Allocholic acid

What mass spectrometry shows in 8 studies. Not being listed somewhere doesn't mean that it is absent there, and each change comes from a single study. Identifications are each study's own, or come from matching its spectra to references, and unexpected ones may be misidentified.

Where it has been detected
feces (Homo sapiens); 4 studies
feces (Mus musculus); 2 studies
feces (Rattus norvegicus); 1 study
ileal contents (Rattus norvegicus); 1 study
jejunal contents (Sus scrofa with Limosilactobacillus reuteri); 1 study

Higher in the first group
6 months vs baseline (under 16 weeks), vaginally delivered non-allergic infants — feces of human infants at risk of allergy — 3× (n=39)
NAFLD-inducing high-fat diet vs normal diet — feces of mice — 2.6× (n=6)

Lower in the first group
cholestatic jaundice vs healthy — feces of human infants — 37× (n=16)
cholestatic jaundice vs impaired hepatic function — feces of human infants — 42× (n=25)